# Leaf metabolite changes in Populus deltoides 'Shalinyang' poplar after Asian longhorned beetle feeding

Adult Asian longhorned beetles (Anoplophora glabripennis), a stem-boring pest of poplars, were starved and then placed one pair per tree on the resistant poplar cultivar 'Shalinyang' for 48 hours. Leaves from the border of the feeding area were compared with leaves from trees without beetles. Extracts were profiled by untargeted negative-mode LC-MS/MS.

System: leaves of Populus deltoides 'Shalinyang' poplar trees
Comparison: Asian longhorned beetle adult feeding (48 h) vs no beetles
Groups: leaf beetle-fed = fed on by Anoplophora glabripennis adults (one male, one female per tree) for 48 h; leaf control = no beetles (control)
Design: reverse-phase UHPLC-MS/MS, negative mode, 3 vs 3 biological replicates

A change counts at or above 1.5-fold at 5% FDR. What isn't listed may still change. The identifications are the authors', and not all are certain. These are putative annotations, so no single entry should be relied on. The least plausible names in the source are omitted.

Of 48 compounds tested, none was higher and 1 lower in “leaf beetle-fed” than in “leaf control”.

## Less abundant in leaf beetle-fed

| metabolite | fold change | consistent replicates |
| --- | --- | --- |
| 3-Dehydroshikimic acid | 4.6-fold | 3/3 |

3-Dehydroshikimic acid is an intermediate of the shikimate pathway, which supplies aromatic amino acids and phenolics and also feeds gallic acid synthesis. The fed samples contain damaged tissue, and no mechanical-wounding control was included.